== 12(S)-HETE ==

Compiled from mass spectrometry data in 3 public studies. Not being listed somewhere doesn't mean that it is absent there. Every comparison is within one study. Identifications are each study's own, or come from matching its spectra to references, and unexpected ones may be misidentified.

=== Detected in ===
- HD11 cells (Gallus gallus): 1 study
- EO771 cells (Mus musculus): 1 study
- blood serum (Rattus norvegicus): 1 study